N-Acetylthreonine

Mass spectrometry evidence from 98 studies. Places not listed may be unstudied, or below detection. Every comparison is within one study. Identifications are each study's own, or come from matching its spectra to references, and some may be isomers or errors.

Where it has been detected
• blood plasma (Homo sapiens): 16 studies
• blood serum (Homo sapiens): 10 studies
• blood serum (Mus musculus): 10 studies
• urine (Homo sapiens): 5 studies
• feces (Homo sapiens): 5 studies
• feces (Mus musculus): 5 studies
• liver (Mus musculus): 4 studies
• head (Drosophila melanogaster): 2 studies
• HEK293 cells (Homo sapiens): 2 studies
• breast milk (Homo sapiens): 2 studies
• colon (Mus musculus): 2 studies
• cecal contents (Mus musculus): 2 studies
• gastrocnemius muscle (Mus musculus): 2 studies
• blood plasma (Mus musculus): 2 studies
• quadriceps muscle (Mus musculus): 2 studies
• brain (Mus musculus): 2 studies
• leaf (Amaranthus caudatus): 1 study
• leaf (Amaranthus cruentus): 1 study
• leaf (Amaranthus hypochondriacus): 1 study
• milk (Bos taurus): 1 study
• whole body (Drosophila melanogaster): 1 study
• feces (Felis catus): 1 study
• cecal contents (Gallus gallus): 1 study
• saliva (Homo sapiens): 1 study
• colostrum (Homo sapiens): 1 study
• bronchial epithelial lining fluid (Homo sapiens): 1 study
• nasal lavage fluid (Homo sapiens): 1 study
• sputum (Homo sapiens): 1 study
• Ramos cells (Homo sapiens): 1 study
• B cells (Homo sapiens): 1 study
• B cells (Homo sapiens with Human gammaherpesvirus 4): 1 study
• PC-3M cells (Homo sapiens): 1 study
• skin (Homo sapiens): 1 study
• patient-derived xenograft tumor (Homo sapiens with Mus musculus): 1 study
• breast tumor (Homo sapiens): 1 study
• meconium (Homo sapiens): 1 study
• leukocytes (Homo sapiens): 1 study
• MCF-7 cells (Homo sapiens): 1 study
• MDA-MB-231 cells (Homo sapiens): 1 study
• glioblastoma xenograft (Homo sapiens with Mus musculus): 1 study
• pancreas (Homo sapiens): 1 study
• Panc 10.05 cells (Homo sapiens): 1 study
• ISE6 cells (Ixodes scapularis): 1 study
• ISE6 cells (Ixodes scapularis with Anaplasma phagocytophilum): 1 study
• ISE6 cells (Ixodes scapularis with Borrelia burgdorferi): 1 study
• ISE6 cells (Ixodes scapularis with Rickettsia buchneri): 1 study
• intestinal contents (Micropterus salmoides): 1 study
• enthesis interstitial fluid (Mus musculus): 1 study
• MSIE cells (Mus musculus): 1 study
• lung (Mus musculus): 1 study
• colonic contents (Mus musculus): 1 study
• small intestinal content (Mus musculus): 1 study
• lens (Mus musculus): 1 study
• lens fiber cells (Mus musculus): 1 study
• epididymal white adipose tissue (Mus musculus): 1 study
• skeletal muscle (Mus musculus): 1 study
• visceral white adipose tissue (Mus musculus): 1 study
• embryonic stem cells (Mus musculus): 1 study
• prostate (Mus musculus): 1 study
• placenta (Mus musculus): 1 study
• fetal serum (Mus musculus): 1 study
• cerebral cortex (Mus musculus): 1 study
• embryonic fibroblasts (Mus musculus): 1 study
• striatum (Mus musculus): 1 study
• heart (Mus musculus): 1 study
• feces (Ovis aries): 1 study
• cecal content (Rattus norvegicus): 1 study
• blood serum (Rattus norvegicus): 1 study
• cultured cells (Saccharomyces cerevisiae): 1 study
• cultured cells (Staphylococcus aureus): 1 study
• blood serum (Sus scrofa): 1 study
• heart (Sus scrofa): 1 study
• leaf (Vitis vinifera): 1 study
• supragingival dental plaque (microbial community with Homo sapiens): 1 study

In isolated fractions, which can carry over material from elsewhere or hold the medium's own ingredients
• cultured cells, culture medium (Enterococcus faecalis): 1 study
• cultured cells, culture medium (Klebsiella aerogenes): 1 study
• cultured cells, culture medium (Morganella morganii): 1 study
• MSIE cells, culture medium (Mus musculus): 1 study
• cultured cells, culture medium (Proteus mirabilis): 1 study
• cultured cells, culture medium (Providencia stuartii): 1 study
• cultured cells, culture medium (Staphylococcus aureus): 1 study

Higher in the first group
• carbapenem-susceptible K. pneumoniae sepsis vs culture-negative sepsis — serum of adult sepsis patients — 2.7-fold (n=15)
• Charles River (hyperparasitemia-susceptible) vs Jackson (resistant) vendor mice — cecal content of 7-week-old female C57BL/6 mice — 3.8-fold (n=6)
• Envigo (hyperparasitemia-susceptible) vs Jackson (resistant) vendor mice — cecal content of 7-week-old female C57BL/6 mice — 2.1-fold (n=6)
• cultivar Hopi Red Dye vs Golden Giant — leaves of 2-month-old greenhouse-grown Amaranthus cruentus plants — 1.6-fold (n=3)
• yogurt (fermented) vs non-fermented milk — lyophilized dairy products made from cow's milk — 6.8-fold (n=5)
• chronic venous ulcer edge vs unwounded skin — skin biopsies from the lower leg of older human adults — 2-fold (n=9)

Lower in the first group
• bacterial colonization vs germ-free, at 9 weeks — feces of gnotobiotic C57BL/6J mice — 1.5-fold (n=4)
• bacteria plus yeasts vs yeasts alone, at 4 weeks — feces of gnotobiotic C57BL/6J mice — 3.8-fold (n=3)
• esca scorched leaves vs healthy vines — leaves of field-grown Vitis vinifera 'Malvasia Fina' vines — 2-fold (n=6)
• oligomycin (1 µM overnight) vs untreated, BCR knockout — human Ramos Burkitt lymphoma cells — 1.5-fold (n=4)